**PE 35:1**

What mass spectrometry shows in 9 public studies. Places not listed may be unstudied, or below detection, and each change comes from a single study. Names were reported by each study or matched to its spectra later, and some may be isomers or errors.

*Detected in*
wing (Bombyx mori)	1 study
young adult (Caenorhabditis elegans)	1 study
adult (Caenorhabditis elegans)	1 study
heart left ventricle (Homo sapiens)	1 study
blood plasma (Homo sapiens)	1 study
esophageal squamous cell carcinoma cells (Homo sapiens)	1 study
monocyte-derived macrophages (Homo sapiens with Mycobacterium tuberculosis)	1 study
colon contents (Mus musculus)	1 study
cultured cells (Mycolicibacterium smegmatis)	1 study

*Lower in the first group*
Trichinella spiralis infection (8 dpi) vs uninfected, in colon contents of male C57BL/6 mice: 19× (n=6)